**myo-Inositol 1-phosphate**

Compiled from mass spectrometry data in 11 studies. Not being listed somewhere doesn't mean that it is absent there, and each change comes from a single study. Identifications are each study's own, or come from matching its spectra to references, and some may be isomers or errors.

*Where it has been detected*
- seedling (Arabidopsis thaliana) [1 study]
- root (Arabidopsis thaliana) [1 study]
- aerial parts (Arabidopsis thaliana) [1 study]
- leaf (Hordeum vulgare) [1 study]
- hippocampus (Mus musculus) [1 study]
- brain (Mus musculus) [1 study]
- feces (Mus musculus) [1 study]
- root (Populus trichocarpa) [1 study]
- brain (Rattus norvegicus) [1 study]
- ovary (Solanum lycopersicum) [1 study]

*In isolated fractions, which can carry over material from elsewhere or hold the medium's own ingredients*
- cultured cells, culture medium (Saccharomyces cerevisiae) [1 study]

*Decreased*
- whole 11-day-old Arabidopsis thaliana seedlings grown on agar plates | arr1,10,12 triple mutant vs wild type, without NaCl | 1.6× (n=3)